## CL 70:7

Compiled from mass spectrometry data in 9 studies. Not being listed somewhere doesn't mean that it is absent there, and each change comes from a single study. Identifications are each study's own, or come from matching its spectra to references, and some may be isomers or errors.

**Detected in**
* skeletal muscle (Homo sapiens) [1 study]
* heart left ventricle (Homo sapiens) [1 study]
* skin fibroblasts (Homo sapiens) [1 study]
* esophageal squamous cell carcinoma cells (Homo sapiens) [1 study]
* gastrocnemius muscle (Mus musculus) [1 study]
* heart (Mus musculus) [1 study]
* brown adipose tissue (Mus musculus) [1 study]
* megakaryocytes (Mus musculus) [1 study]
* RAW264.7 cells (Mus musculus) [1 study]
* cerebral cortex (Mus musculus) [1 study]

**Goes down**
* heart of mice | Taz knockout vs wild type, both on control chow | 10x (n=6)
* human skin fibroblasts | Barth syndrome (tafazzin-deficient) vs control fibroblasts | 1.9x (n=3)